Metabolites detected in positive ion mode in Kupffer cells from mice with MC38 colorectal tumours

Kupffer cells, the liver's resident macrophages, were isolated from mice carrying MC38 colorectal cancer cells, which had been injected to model the spread of colorectal cancer to the liver. Some mice had been kept sedentary and others had exercised before surgery, and the cells from both groups are treated together here. Cell extracts were analysed by liquid chromatography–tandem mass spectrometry in positive ion mode, with names assigned by matching spectra to reference libraries.

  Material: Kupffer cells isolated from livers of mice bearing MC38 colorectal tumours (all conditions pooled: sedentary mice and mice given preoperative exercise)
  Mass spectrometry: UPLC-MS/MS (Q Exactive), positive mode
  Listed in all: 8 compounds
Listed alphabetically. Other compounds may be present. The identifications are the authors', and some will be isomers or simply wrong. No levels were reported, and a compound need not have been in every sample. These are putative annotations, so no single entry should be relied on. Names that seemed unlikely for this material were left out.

  4-Hydroxyproline
  Adenine
  Creatinine
  Cytosine
  Hypoxanthine
  LPC 18:0
  PC 18:2_18:2
  Proline

This short list covers nucleobases (adenine, cytosine, hypoxanthine), proline and 4-hydroxyproline, creatinine, and two choline-containing lipids, LPC 18:0 and PC 18:2_18:2. Kupffer cell preparations made from dissociated liver may include some other liver and blood cells.